# N-Acetylmannosamine

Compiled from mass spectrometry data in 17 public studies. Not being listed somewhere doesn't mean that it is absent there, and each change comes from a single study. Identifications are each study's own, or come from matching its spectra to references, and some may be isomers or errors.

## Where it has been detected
urine (Homo sapiens)	3 studies
feces (Mus musculus)	3 studies
milk (Bos taurus)	1 study
cultured cells (Escherichia coli)	1 study
cecal contents (Gallus gallus)	1 study
HEK293 cells (Homo sapiens)	1 study
A549 cells (Homo sapiens)	1 study
A549 cells (Homo sapiens with Alphainfluenzavirus influenzae)	1 study
liver (Homo sapiens)	1 study
blood serum (Mus musculus)	1 study
liver (Mus musculus)	1 study
cultured cells (Staphylococcus aureus)	1 study
grassland soil (microbial community)	1 study
cultured cells (microbial community)	1 study

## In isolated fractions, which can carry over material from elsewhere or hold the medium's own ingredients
Caco-2 cells, culture medium (Homo sapiens)	1 study

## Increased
human A549 lung adenocarcinoma cells | influenza A H1N1 (WSN) infection vs mock | 3.6× (n=6)

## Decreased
Staphylococcus aureus strain BPH2947 cells | human serum vs RPMI medium | 2× (n=6)
cells of the clinical Escherichia coli isolate B36 | pooled human serum vs RPMI medium (2 h) | 8.1× (n=6)
cells of the clinical Escherichia coli isolate MS14387 | pooled human serum vs RPMI medium (2 h) | 8.2× (n=5)